Title: PG 16:0_17:1

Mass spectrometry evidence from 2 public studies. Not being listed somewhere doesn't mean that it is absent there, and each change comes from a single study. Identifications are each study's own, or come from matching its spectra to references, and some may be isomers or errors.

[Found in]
cultured cells (Proteus mirabilis)	1 study

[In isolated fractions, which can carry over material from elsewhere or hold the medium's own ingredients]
flight muscle, mitochondria (Drosophila melanogaster)	1 study

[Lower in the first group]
muscle PSS overexpression vs driver control [mitochondria isolated from flight muscle of adult Drosophila melanogaster (5 days post-eclosion)]: 2.4x (n=3)